Title: Polar metabolites and lipids of human SiHa cervical cancer cells (positive-ion HILIC)

SiHa is an HPV16-positive human cervical squamous carcinoma cell line. The cells were cultured for 48 h in a transwell system without bacteria, then washed and extracted with methanol-water for untargeted LC-MS in positive-ion mode.

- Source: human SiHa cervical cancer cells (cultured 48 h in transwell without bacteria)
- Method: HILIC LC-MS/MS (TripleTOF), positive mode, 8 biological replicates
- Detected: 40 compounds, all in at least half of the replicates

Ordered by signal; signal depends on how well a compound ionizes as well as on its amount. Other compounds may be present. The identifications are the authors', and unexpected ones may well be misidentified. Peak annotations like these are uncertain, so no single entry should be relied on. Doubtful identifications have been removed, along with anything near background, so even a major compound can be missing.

- Argininosuccinic acid
- CAR 4:0
- Glycerophosphocholine
- CAR 2:0
- CAR 5:0
- CAR 3:0
- NAD+
- Arginine
- PC 18:1_18:1
- LPC 18:0
- Glutamine
- Aspartic acid
- CAR 16:0
- CAR 18:1
- 5'-Methylthioadenosine
- PC 16:0_20:4
- PC 14:0_16:0
- 1-Methylnicotinamide
- SM 18:1;O2/18:0
- N1-Acetylspermidine
- Citrulline
- UDP
- Tryptophan
- LPC 18:2
- CAR 12:0
- N1,N8-Diacetylspermidine
- CMP
- LPC 15:0
- Ornithine
- Cytidine 2',3'-cyclic phosphate
- PS 18:0_18:2
- Proline
- LPC 14:0
- Thiamine
- CDP-ethanolamine
- GMP
- ADP-ribose
- CDP-choline
- S-Adenosylhomocysteine
- IMP

Acylcarnitines of several chain lengths are prominent, from acetylcarnitine through C3–C5 species to palmitoyl- and oleoylcarnitine, alongside glycerophosphocholine and choline phospholipids. Argininosuccinate, arginine, citrulline and ornithine are all detected, as are acetylated polyamines and the methionine-salvage intermediate 5'-methylthioadenosine.